== PC O-18:1_18:2 ==

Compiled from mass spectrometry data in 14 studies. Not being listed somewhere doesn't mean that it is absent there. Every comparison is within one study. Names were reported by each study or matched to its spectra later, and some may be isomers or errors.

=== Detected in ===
* blood plasma (Homo sapiens); 2 studies
* HEK293T cells (Homo sapiens); 1 study
* breast cancer xenograft (Homo sapiens with Mus musculus); 1 study
* breast cancer xenograft (Homo sapiens with Mus musculus with Gallus gallus); 1 study
* HEC-1-B cells (Homo sapiens); 1 study
* 786-O xenograft tumor (Homo sapiens with Mus musculus); 1 study
* SW1990 cells (Homo sapiens); 1 study
* skin wound (Mus musculus); 1 study
* heart (Mus musculus); 1 study
* blood plasma (Mus musculus); 1 study
* spleen B cells (Mus musculus); 1 study
* C2C12 cells (Mus musculus); 1 study
* kidney (Mus musculus); 1 study
* backfat (Sus scrofa); 1 study

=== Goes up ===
* human primary triple-negative breast cancer patient-derived xenograft tumour tissue; chick CAM engraftment vs ex vivo slice culture, day 9: 9.6-fold (n=3)
* human primary triple-negative breast cancer patient-derived xenograft tumour tissue; day 9 vs day 2 on chick CAM, fresh fragments: 2.4-fold (n=3)

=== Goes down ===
* human SW1990 pancreatic cancer cells; JTC801 (3.5 µM, 12 h) vs untreated: quantified only in untreated (n=6)